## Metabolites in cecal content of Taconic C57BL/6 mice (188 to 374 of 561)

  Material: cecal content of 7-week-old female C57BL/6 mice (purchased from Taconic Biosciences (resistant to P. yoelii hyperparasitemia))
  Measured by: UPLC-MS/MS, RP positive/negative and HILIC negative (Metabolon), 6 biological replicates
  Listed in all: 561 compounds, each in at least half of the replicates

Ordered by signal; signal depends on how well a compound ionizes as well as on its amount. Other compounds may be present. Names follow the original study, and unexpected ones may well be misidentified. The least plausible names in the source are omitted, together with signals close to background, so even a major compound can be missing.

name	detected in
Ornithine	6/6
Trimethylamine N-oxide	6/6
Imidazoleacetic acid	6/6
Lauric acid	6/6
Sedoheptulose	6/6
N-Acetyl-1-methylhistidine (tentative)	6/6
Trigonelline	6/6
Arabonic acid or Xylonic acid	6/6
3-Oxocholic acid	6/6
N6-Formyllysine	6/6
3-Aminoisobutyric acid	6/6
DG 18:1_18:3 (tentative)	6/6
MG 14:0	6/6
Nonadecanoic acid	6/6
Phe-Gly	6/6
Glutamic acid 5-methyl ester	6/6
Anserine	6/6
Phe-Ala	6/6
N-Acetylalanine	6/6
Ferulic acid	6/6
Cys-Gly	6/6
Isovaleric acid	6/6
3-Methyl-2-oxobutanoic acid	6/6
CAR 2:0	6/6
Galactonic acid	6/6
Thiamine monophosphate	6/6
Methyl phosphate	6/6
SM 34:1;O2	6/6
Mesobilirubinogen	6/6
3-Methylhistidine	6/6
CAR 18:0	6/6
N-Acetylproline	6/6
PC 18:1_18:2 (tentative)	6/6
Murideoxycholic acid	6/6
N-Acetylasparagine	6/6
Tyramine	6/6
PC 16:0_18:1	6/6
Acetylglycine	6/6
Mead acid	4/6
Pyroglutamic acid	6/6
4-Hydroxyphenylpyruvic acid	6/6
Thymidine	6/6
CAR 16:0	6/6
Homocitrulline	6/6
Azelaic acid	6/6
N-Acetylglutamine	6/6
LPG 16:0 (tentative)	6/6
Adenosine	6/6
MG 15:0	6/6
MGDG 16:0_18:2 (tentative)	6/6
PC 18:2_18:2	6/6
Tauroursodeoxycholic acid	6/6
Glycerophosphocholine	6/6
Glycerol 3-phosphate	6/6
4-Hydroxyphenyllactic acid	6/6
Anandamide	6/6
Glycerol	6/6
MG 18:3	6/6
Oxalic acid	6/6
CAR 16:1 (tentative)	6/6
4-Acetamidobutanoic acid	6/6
Bilirubin	6/6
16-Hydroxyhexadecanoic acid	6/6
Capric acid	6/6
1-Methyl-4-imidazoleacetic acid	6/6
FA 19:1	6/6
cis-Urocanic acid	6/6
Picolinic acid	6/6
epsilon-(gamma-Glutamyl)lysine	6/6
Fumaric acid	6/6
LPG 18:1 (tentative)	6/6
Phenyllactic acid	6/6
PC 18:0_18:2 (tentative)	6/6
N-Acetyltryptophan	6/6
4-Hydroxybenzoic acid	6/6
Threonic acid	6/6
Taurochenodeoxycholic acid sulfate	6/6
Pipecolic acid	6/6
Gln-Leu	6/6
4-Hydroxyphenylacetic acid	6/6
FA 14:1	6/6
Methylsuccinic acid	6/6
4-(Methylamino)butanoic acid	4/6
Serotonin	6/6
N-Acetyl-beta-glucosaminylamine	6/6
Cer 18:1;O2/18:0 (tentative)	6/6
N1-Methyl-2-pyridone-5-carboxamide	6/6
Sulfocholic acid	6/6
Gentisic acid	6/6
Cholesterol	6/6
Lys-Leu	6/6
FA 22:2	6/6
Glucuronic acid	6/6
2-Isopropylmalic acid	6/6
Tyr-Gly	6/6
Nonanoic acid	3/6
N-Acetylserine	6/6
N5-Acetylornithine	6/6
Fructose	6/6
LPC 16:0	6/6
Stearidonic acid	6/6
PE 16:0_18:1	6/6
DG 16:0_18:3 (tentative)	6/6
delta-Tocopherol	6/6
Deoxyinosine	6/6
Apigenin	6/6
Gulonic acid (tentative)	6/6
Salicylic acid	6/6
N-Acetyl-3-methylhistidine (tentative)	6/6
2-Hydroxyisocaproic acid	6/6
Suberic acid	6/6
Maltose	6/6
2,3-Dihydroxyisovaleric acid	6/6
beta-Sitosterol	6/6
Cytosine	6/6
Indole-3-propionic acid	6/6
Glycerophosphoethanolamine	6/6
N1,N12-Diacetylspermine	6/6
N-Acetylphenylalanine	6/6
LPC 18:0	6/6
Phenylpyruvic acid	6/6
CAR 14:0	6/6
N-Acetylisoleucine	6/6
MG 16:1 (tentative)	6/6
1-Methylhistidine	6/6
Chrysoeriol	6/6
Ribonic acid	6/6
Taurochenodeoxycholic acid	6/6
Gluconic acid	6/6
N-Acetylthreonine	6/6
N-Acetylvaline	6/6
Riboflavin	6/6
N2-Acetyllysine	6/6
Nicotinamide riboside	6/6
Thioproline	6/6
1,5-Anhydroglucitol	6/6
LPE 18:0	6/6
His-Ala	6/6
5-Hydroxylysine	6/6
Cer 18:0;O2/16:0	6/6
gamma-Tocotrienol	6/6
Mannose	6/6
Saccharopine	6/6
Hyocholic acid	6/6
N-Acetyltyrosine	6/6
LPE 16:0	6/6
9,10-DiHOME	6/6
Ribulose or Xylulose	6/6
N-Acetylleucine	6/6
Fucose	6/6
5-Methylcytosine	6/6
Agmatine	6/6
2-Hydroxy-3-methylpentanoic acid	6/6
Glutaric acid	6/6
Syringic acid	6/6
Pro-Gly	6/6
12,13-DiHOME	6/6
Kynurenic acid	6/6
Indolelactic acid	6/6
CAR 14:1 (tentative)	6/6
CMP	6/6
Thymine	6/6
LPC 18:1	6/6
Imidazolelactic acid	6/6
Taurocholenate sulfate (tentative)	6/6
1-Methyladenine	6/6
gamma-Glu-Gln	6/6
gamma-Glu-Glu	6/6
Methylguanidine	6/6
Mannitol or Sorbitol	6/6
Vanillic acid	6/6
2-Hydroxyadipic acid	6/6
Galacturonic acid	6/6
Pro-Hyp	6/6
Dihydroferulic acid	6/6
3-Hydroxystearic acid	6/6
Dehydrolithocholic acid	6/6
Cadaverine	6/6
Isovalerylglycine	6/6
PE 16:0_20:4 (tentative)	6/6
4-Hydroxymandelic acid	6/6
Dimethylglycine	6/6
N6-Acetyllysine	6/6
LPE P-18:0 (tentative)	6/6
Trp-Gly	6/6
MG 17:0	6/6
5'-Methylthioadenosine	6/6